Benzyl alcohol

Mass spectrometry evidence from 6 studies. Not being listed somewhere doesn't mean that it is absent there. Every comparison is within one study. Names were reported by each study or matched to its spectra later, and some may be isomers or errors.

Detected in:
feces (Ailuropoda melanoleuca)  1 study
shoot (Arabidopsis thaliana)  1 study
fruit (Cucumis melo)  1 study
leaf (Hordeum vulgare)  1 study
bud (Lycium barbarum)  1 study
wine (Vitis vinifera with Saccharomyces cerevisiae)  1 study